**Ethanol**

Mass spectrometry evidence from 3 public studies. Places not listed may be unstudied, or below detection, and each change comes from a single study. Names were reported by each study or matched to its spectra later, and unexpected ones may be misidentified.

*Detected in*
feces (Homo sapiens)	1 study
fruiting body (Tuber magnatum)	1 study
cheese (microbial community with Bos taurus)	1 study

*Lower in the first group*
Debaryomyces hansenii omitted vs complete community, day 24 [model smear-ripened cheese made from pasteurized cow's milk with a defined yeast and bacterial community]: 4.4-fold (n=3, technical repeats)
Debaryomyces hansenii omitted vs complete community, day 31 [model smear-ripened cheese made from pasteurized cow's milk with a defined yeast and bacterial community]: 3.8-fold (n=3, technical repeats)